== Metabolite differences between ahp2 ahp3 ahp5 and wild-type Arabidopsis seedlings under 200 mM NaCl ==

The ahp2 ahp3 ahp5 triple mutant lacks three histidine phosphotransfer proteins that relay the cytokinin signal, which leaves it almost blind to cytokinin. It has been reported to be more salt tolerant than wild type. Mutant and wild-type (Col-0) seedlings were grown for 10 days on sucrose-containing MS agar, then moved to sucrose-free medium with 200 mM NaCl for 24 hours. Whole seedlings were profiled by GC-MS.

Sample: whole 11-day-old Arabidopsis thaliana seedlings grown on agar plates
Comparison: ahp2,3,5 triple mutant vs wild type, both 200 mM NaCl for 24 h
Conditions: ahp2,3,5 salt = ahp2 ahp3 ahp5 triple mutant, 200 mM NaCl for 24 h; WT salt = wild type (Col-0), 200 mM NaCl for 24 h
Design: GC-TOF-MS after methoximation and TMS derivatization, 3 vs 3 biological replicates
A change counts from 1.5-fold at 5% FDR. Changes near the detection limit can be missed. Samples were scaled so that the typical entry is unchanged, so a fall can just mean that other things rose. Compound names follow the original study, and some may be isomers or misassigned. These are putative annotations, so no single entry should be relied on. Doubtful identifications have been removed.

Of 80 compounds tested, 15 were higher and 8 lower in “ahp2,3,5 salt” than in “WT salt”.

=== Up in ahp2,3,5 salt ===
Isomaltose: 15×, 3/3 agree; Asparagine: 8.7×, 3/3 agree; Glutamine: 7.6×, 3/3 agree; GABA: 7×, 3/3 agree; Ascorbic acid: 6.2×, 3/3 agree; 1,3-Diaminopropane: 5.9×, 3/3 agree; Raffinose: 3.4×, 3/3 agree; Histidine: 2.9×, 3/3 agree; Threonic acid: 2.4×, 3/3 agree; myo-Inositol: 2.4×, 3/3 agree; Nicotianamine: 2.2×, 3/3 agree; Galactinol: 2.1×, 3/3 agree; cis-Caffeic acid: 2.1×, 3/3 agree; Putrescine: 1.8×, 3/3 agree; Glucose: 1.6×, 3/3 agree.

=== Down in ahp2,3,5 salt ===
Gluconic acid: 6.7×, 3/3 agree; cis-Aconitic acid: 6×, 3/3 agree; Maltose: 4.5×, 3/3 agree; Arabinose: 2×, 3/3 agree; Glycerol 3-phosphate: 2×, 3/3 agree; Fumaric acid: 1.8×, 3/3 agree; 2-Oxoglutaric acid: 1.6×, 3/3 agree; Citric acid: 1.6×, 3/3 agree.

Under salt the mutant has more of several compatible solutes and their precursors: raffinose, galactinol, myo-inositol and GABA. Glutamine, asparagine, isomaltose and ascorbic acid are also higher. Citric, cis-aconitic, 2-oxoglutaric and fumaric acid are lower.